Metabolites detected by GC-MS in human plasma from migraine patients with patent foramen ovale and healthy controls

Plasma was collected after an overnight fast from adults with migraine and a patent foramen ovale, a small opening between the heart's atria that can let venous blood bypass the lungs, and from healthy controls without either condition. Patients gave both arterial and venous blood and controls gave venous blood only. Extracts were derivatized by methoximation and silylation and analysed by gas chromatography–mass spectrometry, and the names here cover all samples together.

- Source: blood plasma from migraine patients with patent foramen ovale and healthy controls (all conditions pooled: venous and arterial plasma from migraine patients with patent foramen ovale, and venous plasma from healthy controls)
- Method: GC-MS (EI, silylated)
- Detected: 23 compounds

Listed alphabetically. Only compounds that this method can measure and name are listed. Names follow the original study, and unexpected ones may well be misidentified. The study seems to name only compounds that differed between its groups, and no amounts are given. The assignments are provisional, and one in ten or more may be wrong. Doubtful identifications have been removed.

2-Aminoisobutyric acid; 2-Hydroxybutyric acid; 3-Hydroxybutyric acid; 4-Hydroxyproline; Alanine; Arachidic acid; beta-Alanine; Cystine; FA 17:1; FA 20:1; FA 20:2; Glycerol; Glycerol 2-phosphate; Heptadecanoic acid; Isoleucine; MG 16:0.
MG 18:1; Oleic acid; p-Cresol; Palmitoleic acid; Pentadecanoic acid; Phenylalanine; Valine.

The list is typical of silylated plasma extracts: amino acids (alanine, valine, isoleucine, phenylalanine, cystine, 4-hydroxyproline), ketone-body and related hydroxy acids, free fatty acids including odd-chain pentadecanoic and heptadecanoic acids, glycerol and monoacylglycerols. p-Cresol is a product of gut bacterial metabolism of tyrosine. No amounts were reported, so the entries are not ranked.